Metabolites in urine of unexposed Sprague-Dawley rats, 2-week control, HILIC negative ion mode

Urine was collected from untreated Sprague-Dawley rats that served as the 2-week controls in a cigarette-smoke model of chronic obstructive pulmonary disease. Small polar metabolites were profiled by untargeted hydrophilic-interaction LC-MS in negative ion mode, which favours acids, sulfates and other anions.

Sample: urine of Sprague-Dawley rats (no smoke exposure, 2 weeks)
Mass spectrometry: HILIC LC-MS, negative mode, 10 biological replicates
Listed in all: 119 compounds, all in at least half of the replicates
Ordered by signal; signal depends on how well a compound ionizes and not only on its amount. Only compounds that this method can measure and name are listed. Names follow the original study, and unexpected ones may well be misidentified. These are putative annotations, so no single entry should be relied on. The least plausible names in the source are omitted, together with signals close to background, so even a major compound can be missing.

| rank | molecule | seen in |
| --- | --- | --- |
| 1 | Indoxyl sulfate | 10/10 |
| 2 | Isethionic acid | 10/10 |
| 3 | Hippuric acid | 10/10 |
| 4 | p-Cresol sulfate | 10/10 |
| 5 | 3-Methoxy-4-hydroxyphenylglycol sulfate | 10/10 |
| 6 | Phenyllactic acid | 10/10 |
| 7 | Succinic acid | 10/10 |
| 8 | Lactic acid | 10/10 |
| 9 | Pseudouridine | 10/10 |
| 10 | Taurine | 10/10 |
| 11 | cis-Aconitic acid | 10/10 |
| 12 | Pyruvic acid | 10/10 |
| 13 | Citric acid | 10/10 |
| 14 | Homovanillic acid sulfate | 10/10 |
| 15 | Ferulic acid | 10/10 |
| 16 | Isovalerylglycine | 10/10 |
| 17 | 4-Hydroxycinnamic acid | 10/10 |
| 18 | N-Acetylglutamine | 10/10 |
| 19 | Catechol | 10/10 |
| 20 | Indole-3-acetic acid | 10/10 |
| 21 | N-Acetylleucine | 10/10 |
| 22 | 3-Hydroxyisovaleric acid | 10/10 |
| 23 | Dihydrocaffeic acid | 10/10 |
| 24 | myo-Inositol | 10/10 |
| 25 | p-Cresol glucuronide | 10/10 |
| 26 | 2-Hydroxyisocaproic acid | 10/10 |
| 27 | 2-Hydroxy-3-methylbutyric acid | 10/10 |
| 28 | Glycitein | 10/10 |
| 29 | N-Acetylmethionine | 10/10 |
| 30 | Ascorbic acid | 10/10 |
| 31 | trans-Urocanic acid | 10/10 |
| 32 | 2-Hydroxyglutaric acid | 10/10 |
| 33 | N-Acetylhistamine | 10/10 |
| 34 | Uridine | 10/10 |
| 35 | 3-Hydroxy-3-methylglutaric acid | 10/10 |
| 36 | 4-Hydroxyphenylpyruvic acid | 10/10 |
| 37 | N-Acetylserine | 10/10 |
| 38 | Phenylpyruvic acid | 10/10 |
| 39 | Threonic acid | 10/10 |
| 40 | Glucuronic acid | 10/10 |
| 41 | 5-Methyluridine | 10/10 |
| 42 | N-Acetylhistidine | 10/10 |
| 43 | N-Acetylphenylalanine | 10/10 |
| 44 | 4-Hydroxymandelic acid | 10/10 |
| 45 | Indolelactic acid | 10/10 |
| 46 | Acetylglycine | 10/10 |
| 47 | Isobutyrylglycine | 10/10 |
| 48 | Malonic acid | 10/10 |
| 49 | Malic acid | 10/10 |
| 50 | Gentisic acid | 10/10 |
| 51 | Benzoic acid | 10/10 |
| 52 | Orotic acid | 10/10 |
| 53 | Deoxycytidine | 10/10 |
| 54 | 2-Hydroxyadipic acid | 10/10 |
| 55 | Pyridoxal | 10/10 |
| 56 | Methylmalonic acid | 10/10 |
| 57 | Gluconic acid | 10/10 |
| 58 | Anthranilic acid | 10/10 |
| 59 | beta-Alanine | 10/10 |
| 60 | Cinnamoylglycine | 10/10 |
| 61 | 3-Methyl-2-oxovaleric acid | 10/10 |
| 62 | N6-Acetyllysine | 10/10 |
| 63 | Pimelic acid | 10/10 |
| 64 | 1,5-Anhydroglucitol | 10/10 |
| 65 | Oxalic acid | 10/10 |
| 66 | N-Acetylglutamic acid | 10/10 |
| 67 | Arabitol | 10/10 |
| 68 | Glucose | 10/10 |
| 69 | 2-Furoylglycine | 10/10 |
| 70 | 4-Acetamidobutanoic acid | 10/10 |
| 71 | Phenyl glucuronide | 10/10 |
| 72 | N-Acetylaspartic acid | 10/10 |
| 73 | Nicotinamide N-oxide | 10/10 |
| 74 | Isocitric acid | 10/10 |
| 75 | N-Acetylneuraminic acid | 10/10 |
| 76 | Glycolic acid | 10/10 |
| 77 | Thymidine | 10/10 |
| 78 | Tiglylglycine | 10/10 |
| 79 | Phosphate | 10/10 |
| 80 | 3-Hydroxybutyric acid | 10/10 |
| 81 | Quinolinic acid | 10/10 |
| 82 | Xanthine | 10/10 |
| 83 | 3-Hydroxysebacic acid | 10/10 |
| 84 | 4-Hydroxybenzoic acid | 10/10 |
| 85 | Pyrrole-2-carboxylic acid | 10/10 |
| 86 | N-Acetylalanine | 10/10 |
| 87 | Suberic acid | 10/10 |
| 88 | 2-Oxoglutaric acid | 10/10 |
| 89 | 5-Hydroxyindoleacetic acid | 10/10 |
| 90 | Deoxyuridine | 9/10 |
| 91 | 4-Hydroxyhippuric acid | 10/10 |
| 92 | N-Acetyltyrosine | 10/10 |
| 93 | 2-Aminoadipic acid | 10/10 |
| 94 | 1-Methyladenine | 10/10 |
| 95 | Fumaric acid | 10/10 |
| 96 | Ethylmalonic acid | 10/10 |
| 97 | Biotin | 10/10 |
| 98 | Arabinose | 10/10 |
| 99 | Adipic acid | 10/10 |
| 100 | 2-Methylguanosine | 10/10 |
| 101 | Hydantoin-5-propionic acid | 10/10 |
| 102 | Phenylalanine | 10/10 |
| 103 | Phenylacetylglutamine | 10/10 |
| 104 | Quinic acid | 9/10 |
| 105 | Propionylglycine | 10/10 |
| 106 | Guanidoacetic acid | 10/10 |
| 107 | Glyceric acid | 10/10 |
| 108 | Threonine | 10/10 |
| 109 | cAMP | 10/10 |
| 110 | Indole-3-carboxaldehyde | 10/10 |
| 111 | Hypotaurine | 10/10 |
| 112 | Creatine | 10/10 |
| 113 | N-Glycolylneuraminic acid | 10/10 |
| 114 | 2-Oxoadipic acid | 10/10 |
| 115 | Tyrosine | 10/10 |
| 116 | Leucine | 5/10 |
| 117 | Aspartic acid | 10/10 |
| 118 | Deoxyguanosine | 9/10 |
| 119 | Guanosine | 10/10 |

Gut-microbial conjugates dominate the list: indoxyl sulfate from tryptophan, p-cresol sulfate from tyrosine, and hippuric acid from benzoate precursors. Acylglycines and citric-acid-cycle intermediates such as succinate, cis-aconitate and citrate are also prominent. Soy isoflavones such as glycitein and plant phenolics such as ferulic acid most likely come from the chow.